**Arabidopsis thaliana cdk8 mutant leaves: Pseudomonas syringae infection versus mock at 72 hours (LC-MS negative mode)**

Leaves of Arabidopsis plants lacking the Mediator kinase CDK8 were infiltrated with Pseudomonas syringae pv. tomato DC3000 or a buffer mock and harvested three days later. CDK8 belongs to the kinase module that associates reversibly with Mediator, and cdk8 plants are more susceptible to this pathogen. Metabolites were measured by reverse-phase LC-MS in negative ion mode.

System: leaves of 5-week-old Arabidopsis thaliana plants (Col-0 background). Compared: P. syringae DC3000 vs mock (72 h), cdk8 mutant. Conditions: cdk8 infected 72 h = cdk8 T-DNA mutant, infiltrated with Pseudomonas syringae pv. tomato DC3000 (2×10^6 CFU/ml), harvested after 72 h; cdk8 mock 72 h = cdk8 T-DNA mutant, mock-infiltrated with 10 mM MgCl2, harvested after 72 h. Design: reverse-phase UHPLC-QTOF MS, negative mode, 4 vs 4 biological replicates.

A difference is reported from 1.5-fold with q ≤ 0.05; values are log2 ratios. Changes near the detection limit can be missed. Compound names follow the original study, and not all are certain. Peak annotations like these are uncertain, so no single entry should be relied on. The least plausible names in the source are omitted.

Of 33 compounds compared, 15 were higher and 2 lower in “cdk8 infected 72 h” than in “cdk8 mock 72 h”.

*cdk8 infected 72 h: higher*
metabolite	log2 ratio	same direction in	q
(3,4,5,6-Tetrahydroxyoxan-2-yl)methyl 4-hydroxybenzoate	+5.5	4/4	3e-11
3-Hydroxyisovaleric acid	+3.7	4/4	8e-09
Jasmonic acid	+3.6	4/4	2e-06
2,4-Dihydroxybenzoic acid	+3.5	4/4	8e-08
7-epi-12-Hydroxyjasmonic acid glucoside	+3.4	4/4	7e-08
Inosine	+3.4	4/4	7e-08
Ketoleucine	+2.9	4/4	3e-08
2-Hydroxypalmitic acid	+2.3	4/4	0.0009
Glutaric acid	+2.2	4/4	8e-09
Threonic acid	+1.8	4/4	7e-08
Gluconic acid	+1.5	4/4	6e-07
Pantothenic acid	+1.3	4/4	6e-07
Glucobrassicin	+1.2	4/4	0.005
Succinic acid	+0.8	4/4	6e-05
Salicylic acid	+0.7	4/4	0.003

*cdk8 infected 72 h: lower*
compound	log2 ratio	same direction in	q
Aspartic acid	-1.7	4/4	3e-07
Glutathione disulfide	-0.6	4/4	0.0004

Many compounds rise strongly, including a 4-hydroxybenzoic acid glucose ester, jasmonic acid and its hydroxylated glucoside, 2,4-dihydroxybenzoic acid and inosine, while aspartic acid falls. Because this mutant supports more bacterial growth, part of the response may reflect heavier infection, and bacterial metabolites may contribute to some small organic acids.